## Forskolin versus vehicle in human H295R adrenocortical carcinoma cells: untargeted metabolites, positive ion mode

The cells are an H295R adrenocortical carcinoma subclone that carries a doxycycline-inducible SF-1 transgene and a control sgRNA delivered with CRISPR/Cas9. They were exposed to forskolin or vehicle for 24 hours, and cell extracts were profiled by reverse-phase LC-MS/MS. Forskolin activates adenylyl cyclase and raises cAMP, the second messenger that drives steroid hormone production in adrenocortical cells.

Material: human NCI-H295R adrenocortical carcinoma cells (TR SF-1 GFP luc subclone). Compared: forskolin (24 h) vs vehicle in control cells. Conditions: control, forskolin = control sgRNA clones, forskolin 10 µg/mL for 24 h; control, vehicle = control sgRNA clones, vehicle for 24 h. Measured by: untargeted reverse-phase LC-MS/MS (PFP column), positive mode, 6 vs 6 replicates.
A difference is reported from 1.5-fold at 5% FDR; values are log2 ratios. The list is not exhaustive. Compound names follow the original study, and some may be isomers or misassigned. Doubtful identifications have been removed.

Of 45 compounds tested, none was higher and 1 lower in “control, forskolin” than in “control, vehicle”.

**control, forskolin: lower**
- Betaine  -0.8, 6/6 agree

Betaine was lower in forskolin-treated cells. The six replicates in each group come from only two separately derived control clones, so they are repeated measures of two clones rather than six independent samples.